Metabolites of human cord blood-derived erythroblasts in culture (vehicle control)

Human erythroblasts were produced in culture by differentiating CD34+ hematopoietic stem and progenitor cells from umbilical cord blood. They were exposed to DMSO vehicle alone from day 7 to day 11 of erythroid differentiation, then washed, snap-frozen and analysed by targeted LC-MS/MS covering amino acids, nucleotides, sugar phosphates and related polar metabolites.

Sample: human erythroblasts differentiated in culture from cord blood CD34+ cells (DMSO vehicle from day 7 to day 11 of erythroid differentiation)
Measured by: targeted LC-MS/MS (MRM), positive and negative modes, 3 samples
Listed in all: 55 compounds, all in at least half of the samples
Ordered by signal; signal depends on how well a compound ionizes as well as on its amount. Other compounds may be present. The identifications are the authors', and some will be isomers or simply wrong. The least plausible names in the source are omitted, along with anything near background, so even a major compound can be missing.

| rank | compound |
| --- | --- |
| 1 | Phosphoethanolamine |
| 2 | Glycine |
| 3 | Glutamic acid |
| 4 | Alanine |
| 5 | Glutamine |
| 6 | Threonine |
| 7 | Proline |
| 8 | Serine |
| 9 | Asparagine |
| 10 | Glucose 6-phosphate |
| 11 | Guanosine |
| 12 | Cystine |
| 13 | Arginine |
| 14 | Aspartic acid |
| 15 | Creatine |
| 16 | Lysine |
| 17 | Glycerophosphocholine |
| 18 | Taurine |
| 19 | GMP |
| 20 | Choline |
| 21 | Ethanolamine |
| 22 | Hypotaurine |
| 23 | S-Adenosylmethionine |
| 24 | Xylulose 5-phosphate |
| 25 | Thiamine pyrophosphate |
| 26 | UMP |
| 27 | Betaine |
| 28 | AMP |
| 29 | CMP |
| 30 | ATP |
| 31 | IMP |
| 32 | Glycerol 3-phosphate |
| 33 | CAR 2:0 |
| 34 | LPC 18:0 |
| 35 | Glutathione disulfide |
| 36 | Uridine |
| 37 | Citric acid |
| 38 | Carnitine |
| 39 | dUMP |
| 40 | Cytidine |
| 41 | 2,3-Bisphosphoglyceric acid |
| 42 | Uracil |
| 43 | Thiamine |
| 44 | dCMP |
| 45 | Ornithine |
| 46 | Methionine sulfoxide |
| 47 | Pseudouridine |
| 48 | FMN |
| 49 | N6-Acetyllysine |
| 50 | Cystathionine |
| 51 | Fructose 6-phosphate |
| 52 | 2-Methylguanosine |
| 53 | Adenine |
| 54 | Gly-Pro |
| 55 | 5-Methylcytidine |

Free amino acids such as glycine, glutamate, alanine, glutamine and threonine are among the strongest signals, together with phosphoethanolamine. 2,3-Bisphosphoglyceric acid, the red-cell regulator of hemoglobin oxygen affinity, is detected.